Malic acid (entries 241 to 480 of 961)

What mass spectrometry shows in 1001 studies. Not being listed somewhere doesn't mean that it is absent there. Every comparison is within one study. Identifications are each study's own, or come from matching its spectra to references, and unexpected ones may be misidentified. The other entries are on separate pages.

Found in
whole organism (Eisenia fetida)  1 study
brain (Eleutheronema tetradactylum)  1 study
intestine (Eleutheronema tetradactylum)  1 study
liver (Eleutheronema tetradactylum)  1 study
cultured cells (Emiliania huxleyi)  1 study
biofilm (Enterococcus faecalis)  1 study
leaf (Epimedium brevicornu)  1 study
leaf (Epimedium brevicornu with Aspergillus cristatus)  1 study
epidermis (Epinephelus fuscoguttatus x Epinephelus lanceolatus)  1 study
milk (Equus asinus)  1 study
blood plasma (Equus caballus)  1 study
milk (Equus caballus)  1 study
blood serum (Felis catus)  1 study
feces (Felis catus)  1 study
root (Fragaria x ananassa)  1 study
fruit (Fragaria x ananassa)  1 study
fruit (Fragaria × ananassa)  1 study
mycelium (Fusarium oxysporum)  1 study
lung (Gallus gallus)  1 study
lung (Gallus gallus with Avian orthoavulavirus 1)  1 study
ileal contents (Gallus gallus)  1 study
intestinal contents (Gallus gallus)  1 study
seminal plasma (Gallus gallus)  1 study
breast muscle (Gallus gallus)  1 study
cecum (Gallus gallus)  1 study
jejunal contents (Gallus gallus)  1 study
feces (Gallus gallus)  1 study
liver (Gallus gallus)  1 study
subcutaneous adipose tissue (Gallus gallus domesticus)  1 study
fruit peel (Garcinia mangostana)  1 study
fruit flesh (Garcinia mangostana)  1 study
tuber (Gastrodia elata with Heyndrickxia coagulans)  1 study
cultured cells (Gephyrocapsa oceanica)  1 study
leaf (Ginkgo biloba)  1 study
mycelium (Glomerella cingulata)  1 study
hemolymph (Glossina morsitans morsitans)  1 study
hypocotyl (Glycine max with Rhizoctonia solani)  1 study
fermented soybean (Glycine max)  1 study
tempeh (Glycine max with Rhizopus sp.)  1 study
leaf (Glycine max)  1 study
seed (Glycine max)  1 study
stem (Glycine max)  1 study
leaf (Glycine soja)  1 study
root (Glycine soja)  1 study
cultured cells (Hannaella zeae)  1 study
nasal cavity (Homo sapiens)  1 study
heart (Homo sapiens)  1 study
iPSC-derived cardiomyocytes (Homo sapiens)  1 study
HONE-1 cells (Homo sapiens)  1 study
HL-60 cells (Homo sapiens)  1 study
T47D cells (Homo sapiens)  1 study
HCCLM3 cells (Homo sapiens)  1 study
HAP1 cells (Homo sapiens)  1 study
NCI-H2452 cells (Homo sapiens)  1 study
NCI-H28 cells (Homo sapiens)  1 study
vagina (Homo sapiens)  1 study
HCT116 cells (Homo sapiens)  1 study
Huh7 cells (Homo sapiens)  1 study
H1792 cells (Homo sapiens)  1 study
bronchoalveolar lavage fluid (Homo sapiens)  1 study
colostrum (Homo sapiens)  1 study
HK-2 cells (Homo sapiens)  1 study
engineered heart tissue (Homo sapiens)  1 study
dried blood spot (Homo sapiens)  1 study
diabetic foot ulcer (Homo sapiens with Staphylococcus aureus)  1 study
colon (Homo sapiens)  1 study
left atrial appendage (Homo sapiens)  1 study
SK-OV-3 cells (Homo sapiens)  1 study
cerebrospinal fluid (Homo sapiens)  1 study
monocytes (Homo sapiens)  1 study
CD14+ monocytes (Homo sapiens)  1 study
synovial fluid (Homo sapiens)  1 study
thrombus (Homo sapiens)  1 study
skin fibroblasts (Homo sapiens)  1 study
tear fluid (Homo sapiens)  1 study
seminal plasma (Homo sapiens)  1 study
platelets (Homo sapiens)  1 study
A549 cells (Homo sapiens with Alphainfluenzavirus influenzae)  1 study
glioma cells (Homo sapiens)  1 study
pluripotent stem cells (Homo sapiens)  1 study
definitive endoderm (Homo sapiens)  1 study
kidney (Homo sapiens)  1 study
biliary organoids (Homo sapiens)  1 study
Hep3B cells (Homo sapiens)  1 study
SH-SY5Y cells (Homo sapiens)  1 study
AGS cells (Homo sapiens with Helicobacter pylori)  1 study
AGS cells (Homo sapiens with Helicobacter pylori with Latilactobacillus sakei)  1 study
corneal epithelial cells (Homo sapiens)  1 study
corneal epithelial cells (Homo sapiens with Panax notoginseng)  1 study
A2780/DDP cells (Homo sapiens)  1 study
iPSC-derived neurons (Homo sapiens)  1 study
H1975 cells (Homo sapiens)  1 study
bronchial epithelial lining fluid (Homo sapiens)  1 study
sputum (Homo sapiens)  1 study
Ramos cells (Homo sapiens)  1 study
B cells (Homo sapiens with Human gammaherpesvirus 4)  1 study
PC-3M cells (Homo sapiens)  1 study
ciPTEC cells (Homo sapiens)  1 study
Calu-3 cells (Homo sapiens)  1 study
skin (Homo sapiens)  1 study
HEK293T cells (Homo sapiens)  1 study
patient-derived xenograft tumor (Homo sapiens with Mus musculus)  1 study
meconium (Homo sapiens)  1 study
leukocytes (Homo sapiens)  1 study
embryonic stem cells (Homo sapiens)  1 study
U-373MG cells (Homo sapiens)  1 study
MIA PaCa-2 cells (Homo sapiens)  1 study
SCC13 cells (Homo sapiens)  1 study
semen (Homo sapiens)  1 study
MCF-7 cells (Homo sapiens)  1 study
HSC-3 cells (Homo sapiens)  1 study
ciPTEC-14.4 cells (Homo sapiens)  1 study
activated T cells (Homo sapiens)  1 study
milk (Homo sapiens)  1 study
skeletal muscle (Homo sapiens)  1 study
small cell lung cancer cells (Homo sapiens)  1 study
Lu-139 xenograft tumor (Homo sapiens with Mus musculus)  1 study
xenograft tumor (Homo sapiens with Mus musculus)  1 study
glioblastoma xenograft (Homo sapiens with Mus musculus)  1 study
umbilical vein endothelial cells (Homo sapiens)  1 study
nasal mucus (Homo sapiens)  1 study
neuroepithelial stem cells (Homo sapiens)  1 study
H9 embryonic stem cells (Homo sapiens)  1 study
Jurkat cells (Homo sapiens)  1 study
MOLT-16 cells (Homo sapiens)  1 study
regulatory T cells (Homo sapiens)  1 study
ascending aorta (Homo sapiens)  1 study
OVCAR-8 cells (Homo sapiens)  1 study
786-O cells (Homo sapiens)  1 study
lung (Homo sapiens)  1 study
in vitro-differentiated adipocytes (Homo sapiens)  1 study
pancreas (Homo sapiens)  1 study
Panc 10.05 cells (Homo sapiens)  1 study
beer residue (Hordeum vulgare with Triticum dicoccon)  1 study
leaf (Hordeum vulgare)  1 study
grain (Hordeum vulgare)  1 study
fruit pulp (Hylocereus monacanthus x Hylocereus undatus)  1 study
ISE6 cells (Ixodes scapularis)  1 study
ISE6 cells (Ixodes scapularis with Anaplasma phagocytophilum)  1 study
ISE6 cells (Ixodes scapularis with Borrelia burgdorferi)  1 study
ISE6 cells (Ixodes scapularis with Rickettsia buchneri)  1 study
flower (Kalanchoe fedtschenkoi)  1 study
shoot tip (Kalanchoe fedtschenkoi)  1 study
root tip (Kalanchoe fedtschenkoi)  1 study
leaf (Kandelia obovata)  1 study
mycelium (Kitasatospora aureofaciens)  1 study
cultured cells (Komagataella phaffii)  1 study
cultured cells (Lactiplantibacillus plantarum)  1 study
fermented milk (Lactococcus lactis with Bos taurus)  1 study
whey (Lactococcus lactis with Bos taurus)  1 study
shoot (Lavandula angustifolia)  1 study
whole plant (Lemna aequinoctialis)  1 study
shoot (Lotus japonicus)  1 study
bud (Lycium barbarum)  1 study
forewing (Lycorma delicatula)  1 study
anterior insular cortex (Macaca fascicularis)  1 study
parietal cortex (Macaca fascicularis)  1 study
primary visual cortex (Macaca fascicularis)  1 study
colon (Macaca fascicularis)  1 study
hepatopancreas (Macrobrachium nipponense)  1 study
hemolymph (Macrobrachium rosenbergii)  1 study
flower bud (Malus domestica)  1 study
fruit flesh (Malus domestica)  1 study
feces (Manis javanica with Manis pentadactyla)  1 study
thallus (Mannia fragrans)  1 study
leaf (Medicago sativa)  1 study
seed (Medicago truncatula)  1 study
cultured cells (Micromonas pusilla)  1 study
root (Monochasma savatieri)  1 study
blood serum (Moschus berezovskii)  1 study
acute myeloid leukemia cells (Mus musculus)  1 study
glioblastoma (Mus musculus)  1 study
cecal contents (Mus musculus with Clostridioides difficile)  1 study
chondrocytes (Mus musculus)  1 study
LSK cells (Mus musculus)  1 study
duodenal contents (Mus musculus)  1 study
jejunal contents (Mus musculus)  1 study
ileal contents (Mus musculus)  1 study
feces (Mus musculus with Romboutsia ilealis)  1 study
enthesis interstitial fluid (Mus musculus)  1 study
lung (Mus musculus with Aspergillus fumigatus)  1 study
sperm (Mus musculus)  1 study
skin (Mus musculus)  1 study
blood (Mus musculus)  1 study
dorsal skin (Mus musculus)  1 study
feces (Mus musculus with Chlamydia muridarum)  1 study
C2C12 cells (Mus musculus)  1 study
oral squamous cell carcinoma (Mus musculus)  1 study
femur (Mus musculus)  1 study
heart left ventricle (Mus musculus)  1 study
group 2 innate lymphoid cells (Mus musculus)  1 study
hepatocellular carcinoma (Mus musculus)  1 study
feces (Mus musculus with Rhizopus microsporus)  1 study
Kupffer cells (Mus musculus)  1 study
jejunum (Mus musculus)  1 study
medial prefrontal cortex (Mus musculus)  1 study
BV-2 cells (Mus musculus)  1 study
frontal lobe (Mus musculus)  1 study
feces (Mus musculus with Limosilactobacillus fermentum)  1 study
4T1 tumor (Mus musculus)  1 study
KPC cells (Mus musculus)  1 study
MSIE cells (Mus musculus)  1 study
MC3T3-E1 cells (Mus musculus)  1 study
mammary epithelial organoids (Mus musculus)  1 study
colorectal tumor (Mus musculus)  1 study
subcutaneous adipose tissue (Mus musculus)  1 study
proximal tubular epithelial cells (Mus musculus)  1 study
colonic contents (Mus musculus)  1 study
J2 macrophages (Mus musculus)  1 study
J2 macrophages (Mus musculus with Cowpox virus)  1 study
gut contents (Mus musculus)  1 study
intestinal contents (Mus musculus with Escherichia coli)  1 study
NIH-3T3 cells (Mus musculus)  1 study
lens (Mus musculus)  1 study
lens fiber cells (Mus musculus)  1 study
epididymal white adipose tissue (Mus musculus)  1 study
visceral white adipose tissue (Mus musculus)  1 study
embryonic stem cells (Mus musculus)  1 study
prostate (Mus musculus)  1 study
fetal serum (Mus musculus)  1 study
Th1 cells (Mus musculus)  1 study
B cells (Mus musculus)  1 study
entorhinal cortex (Mus musculus)  1 study
primary visual cortex (Mus musculus)  1 study
induced renal tubular epithelial cells (Mus musculus)  1 study
mIMCD-3 cells (Mus musculus)  1 study
uterus (Mus musculus)  1 study
hematopoietic stem cells (Mus musculus)  1 study
renal cortex (Mus musculus)  1 study
renal medulla (Mus musculus)  1 study
macrophages (Mus musculus)  1 study
striatum (Mus musculus)  1 study
spleen (Mus musculus)  1 study
spleen (Mus musculus with Vibrio parahaemolyticus)  1 study
bone marrow stromal cells (Mus musculus)  1 study
bone marrow monocytes (Mus musculus)  1 study
Hoxb8-ER immortalized myeloid progenitors (Mus musculus)  1 study
cultured cells (Mycobacterium tuberculosis)  1 study
post-larva (Mytilus edulis)  1 study
leaf (Nicotiana benthamiana)  1 study